**Metabolite levels in Staphylococcus aureus RN4220, its micrococcin P1 plasmid transformant and an adapted citZ mutant (positive-mode flow-injection MS)**

Three Staphylococcus aureus strains were compared: plasmid-free RN4220, a transformant carrying plasmid pD4-19 with the gene cluster for the thiopeptide bacteriocin micrococcin P1, and that transformant after passage, when it had gained a citZ start-codon mutation. This mutation raises the level of citrate synthase, which feeds the TCA cycle. Cells grown five hours in rich medium were matched by optical density, extracted and analysed by flow-injection mass spectrometry in positive mode.

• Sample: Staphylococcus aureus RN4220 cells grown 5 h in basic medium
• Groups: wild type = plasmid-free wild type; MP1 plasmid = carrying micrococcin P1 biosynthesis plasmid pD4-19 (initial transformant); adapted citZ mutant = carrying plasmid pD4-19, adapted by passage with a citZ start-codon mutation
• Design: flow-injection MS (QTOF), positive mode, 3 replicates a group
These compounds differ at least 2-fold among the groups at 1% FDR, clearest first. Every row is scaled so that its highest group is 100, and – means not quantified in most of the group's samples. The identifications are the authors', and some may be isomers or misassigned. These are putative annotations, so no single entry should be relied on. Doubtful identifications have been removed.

• Aspartic acid  wild type = 67, MP1 plasmid = 100, adapted citZ mutant = 14
• Adenosine  wild type = 11, MP1 plasmid = 100, adapted citZ mutant = 11
• Asparagine  wild type = 69, MP1 plasmid = 100, adapted citZ mutant = 20
• Citrulline  wild type = 23, MP1 plasmid = 100, adapted citZ mutant = 30
• AMP  wild type = 34, MP1 plasmid = 100, adapted citZ mutant = 38
• Glutamic acid  wild type = 40, MP1 plasmid = 70, adapted citZ mutant = 100
• Proline  wild type = 39, MP1 plasmid = 92, adapted citZ mutant = 100
• Serine  wild type = 100, MP1 plasmid = 65, adapted citZ mutant = 44

Adenosine stands out with a sharp peak in the initial transformant and similar low levels in the other two strains. Aspartate, asparagine, citrulline and AMP also peak there. Glutamate and proline are highest in the adapted strain, while serine is highest in the plasmid-free strain.